Title: PE O-16:0_22:6

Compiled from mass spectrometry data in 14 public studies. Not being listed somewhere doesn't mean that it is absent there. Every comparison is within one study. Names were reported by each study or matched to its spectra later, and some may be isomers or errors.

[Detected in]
  blood serum (Mus musculus) [3 studies]
  blood serum (Homo sapiens) [2 studies]
  heart (Mus musculus) [2 studies]
  coelomic fluid (Azumapecten farreri) [1 study]
  LIM1215 cells (Homo sapiens) [1 study]
  NCI-H460 cells (Homo sapiens) [1 study]
  blood plasma (Homo sapiens) [1 study]
  saliva (Homo sapiens) [1 study]
  urine (Homo sapiens) [1 study]
  skin (Mus musculus) [1 study]
  renal proximal tubule cells (Mus musculus) [1 study]
  retina (Mus musculus) [1 study]